## Lipid species identified in Mycobacterium smegmatis mc2 155 cells across aerobic growth and hypoxia

Mycobacterium smegmatis is a soil bacterium and obligate aerobe that survives oxygen deprivation by entering a non-replicating persistent state. Cells were collected from sealed batch cultures during exponential aerobic growth, during the transition to hypoxia and in hypoxic stationary phase, washed, and extracted for reverse-phase LC-MS lipid profiling. This page lists the lipid species reported across all of these samples together, without amounts.

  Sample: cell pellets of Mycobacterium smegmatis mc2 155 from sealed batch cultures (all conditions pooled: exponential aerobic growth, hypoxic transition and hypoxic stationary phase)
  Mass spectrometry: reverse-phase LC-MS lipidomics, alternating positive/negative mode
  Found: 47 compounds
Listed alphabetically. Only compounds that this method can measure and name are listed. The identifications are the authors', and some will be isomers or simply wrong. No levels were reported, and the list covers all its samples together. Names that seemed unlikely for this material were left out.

  DG 14:0_16:0
  DG 14:0_16:1
  DG 16:0_16:0
  DG 16:0_16:1
  DG 16:0_18:0
  DG 16:0_18:1
  DG 16:0_19:0
  DG 16:1_16:1
  DG 16:1_18:1
  DG 16:1_19:0
  DG 18:0_19:0
  DG 18:1_18:1
  DG 18:1_19:0
  LPE 16:0
  LPE 16:1
  LPE 18:1
  LPE 19:0
  PE 16:0_18:0
  PE 16:0_18:1
  PE 16:0_19:0
  PE 18:1_18:1
  PE 18:1_19:0
  PE 19:0_19:0
  PG 16:0_16:0
  PG 16:0_18:0
  PG 16:0_18:1
  PG 16:0_19:0
  PG 16:1_16:1
  PG 16:1_18:1
  PG 16:1_19:0
  TG 14:0_14:0_16:0
  TG 14:0_16:0_16:0
  TG 14:0_16:0_16:1
  TG 14:0_16:0_18:1
  TG 14:0_16:0_19:0
  TG 14:0_16:1_18:1
  TG 16:0_16:0_19:0
  TG 16:0_16:1_18:0
  TG 16:0_16:1_18:1
  TG 16:0_16:1_19:0
  TG 16:0_18:0_18:1
  TG 16:0_18:0_19:0
  TG 16:0_19:0_19:0
  TG 16:1_16:1_18:1
  TG 16:1_18:0_18:1
  TG 16:1_18:1_18:1
  TG 16:1_18:1_19:0

The species fall into a few classes: the membrane phospholipids phosphatidylethanolamine and phosphatidylglycerol, lysophosphatidylethanolamine, and the neutral glycerides diacylglycerol and triacylglycerol, which bacteria can use as carbon stores. Many species carry a 19:0 chain, most likely tuberculostearic acid (10-methyloctadecanoic acid), a branched fatty acid characteristic of mycobacterial membranes. Chains are otherwise mostly 14:0, 16:0, 16:1, 18:0 and 18:1.